**Metabolites detected in the calyx of ripe yellow pepper fruit (positive ion mode)**

The calyx, the sepal-derived structure that caps the pepper fruit at the stalk end, was removed from Capsicum annuum fruits at full yellow ripeness and analysed by untargeted reverse-phase LC-MS.

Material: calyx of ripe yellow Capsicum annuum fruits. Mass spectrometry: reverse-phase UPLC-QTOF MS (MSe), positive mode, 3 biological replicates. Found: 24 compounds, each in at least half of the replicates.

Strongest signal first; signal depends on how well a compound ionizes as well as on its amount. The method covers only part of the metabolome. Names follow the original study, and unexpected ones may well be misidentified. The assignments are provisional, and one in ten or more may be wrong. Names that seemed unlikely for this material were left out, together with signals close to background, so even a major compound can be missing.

- DG 18:2_18:3
- MG 18:2
- MGDG 18:3_18:3
- DG 16:0_18:3
- MG 18:3
- N-cis-Feruloyltyramine
- LPE 16:0
- 9,10,13-TriHOME
- LPC 18:3
- Apigenin
- LPE 18:0
- Pipecolic acid
- Capsidiol
- Phenylalanine
- LPE 18:3
- Thr-Trp
- Capsaicin glucoside
- Abscisic acid
- Biotin
- Arg-Ile
- Astragalin
- Leu-Leu
- Phe-Ile
- Ala-Leu

Diacylglycerols and monoacylglycerols with linoleic and linolenic acid chains lead the list, along with the galactolipid MGDG 18:3_18:3, a typical chloroplast membrane lipid. Phenolic compounds such as N-cis-feruloyltyramine and the flavone apigenin are also prominent, and abscisic acid is detected at a low level.